Title: Serum metabolite levels across C57BL/6 mice from four commercial vendors

Serum was taken from female C57BL/6 mice bought from Taconic, Jackson, Charles River and Envigo and kept on one chow for a week, then analysed by untargeted mass spectrometry. The vendors' colonies carry different gut bacteria. Charles River and Envigo mice develop very high parasite loads after Plasmodium yoelii 17XNL infection, whereas Taconic and Jackson mice resist this.

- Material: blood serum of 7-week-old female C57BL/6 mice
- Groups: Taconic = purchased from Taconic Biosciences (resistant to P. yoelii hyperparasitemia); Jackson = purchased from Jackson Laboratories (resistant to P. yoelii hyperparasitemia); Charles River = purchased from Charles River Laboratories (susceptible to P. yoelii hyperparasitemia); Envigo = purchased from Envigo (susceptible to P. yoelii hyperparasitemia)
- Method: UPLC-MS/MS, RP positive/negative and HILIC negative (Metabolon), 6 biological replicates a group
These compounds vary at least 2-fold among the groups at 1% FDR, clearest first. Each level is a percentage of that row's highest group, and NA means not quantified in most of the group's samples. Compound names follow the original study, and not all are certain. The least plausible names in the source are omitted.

Name,Taconic,Jackson,Charles River,Envigo
Equol sulfate,<1,100,55,59
Cinnamoylglycine,1,100,80,78
Hydrocinnamic acid,3,80,100,66
Hippuric acid,4,77,100,54
Phenylpropionylglycine,3,74,100,58
p-Cresol glucuronide (tentative),53,3,100,74
"1,2,3-Benzenetriol sulfate",74,100,24,5
p-Cresol sulfate,29,4,100,54
Desaminotyrosine,100,12,29,15
3-(3-Hydroxyphenyl)propionic acid sulfate,100,16,17,14
Daidzein sulfate,100,28,31,10
Ergothioneine,99,100,32,95
Daidzein,100,22,37,12
Phenol sulfate,15,34,100,61
Deoxyuridine,39,100,31,32
Thymidine,37,100,31,29
Valerylglycine,24,94,88,100
N-Methylproline,100,37,56,25
4-Methylcatechol sulfate,41,38,100,21
Xanthosine,98,100,43,24
2-Oxoadipic acid,33,100,27,31
3-(3-Hydroxyphenyl)propanoic acid,100,27,27,28
6-Hydroxyindole sulfate,24,68,100,79
N-Acetylproline,58,19,100,41
2-Hydroxyadipic acid,46,100,49,37
Oxindole-3-acetic acid,100,60,44,28
Glutaric acid,100,45,37,38
p-Coumaric acid sulfate,82,25,100,76
N-Methylpipecolic acid,38,45,100,46
4-Hydroxycinnamic acid,77,28,100,81
Chenodeoxycholic acid,39,100,54,24
Nicotinic acid riboside,68,100,66,36
16-Hydroxyhexadecanoic acid,70,100,39,90
Salicyluric acid,47,39,100,27
Catechol sulfate,36,55,100,29
Gentisic acid,78,100,57,34
Indole-3-propionic acid,35,96,100,93
Kynurenic acid,100,54,98,44
Cytosine,28,35,100,90
CAR 8:0,85,100,41,98
FA 14:1,74,73,38,100
3-Hydroxydodecanoic acid,63,100,42,89
4-Hydroxyhippuric acid,100,39,73,52
CAR 6:0,77,85,39,100
3-Hydroxypyridine sulfate,36,50,100,44
3-Hydroxydecanoic acid,72,100,46,98
Propionylglycine,45,91,100,88
3-Hydroxyoctanoic acid,72,100,48,77
Oxindole,43,79,100,81
CAR 10:1,85,100,49,94
Histamine,42,63,100,92
CAR 10:0,100,90,44,82
2-Hydroxyphenylacetic acid,57,51,100,45
Stearidonic acid,77,100,47,91
CAR 14:1 (tentative),82,100,48,89
Indoxyl sulfate,46,72,100,76
CAR 12:0,78,100,49,96
Tauroursodeoxycholic acid,100,64,47,49
CAR 16:1 (tentative),82,87,49,100
Guaiacol sulfate,100,51,91,50

Most serum metabolites vary little between vendors. The clearest differences are in gut-microbial aromatic products: equol sulfate, cinnamoylglycine, hydrocinnamic acid, hippuric acid and phenylpropionylglycine are barely detected in Taconic serum. Taconic serum instead has the most daidzein and daidzein sulfate, desaminotyrosine and 3-(3-hydroxyphenyl)propionic acid sulfate.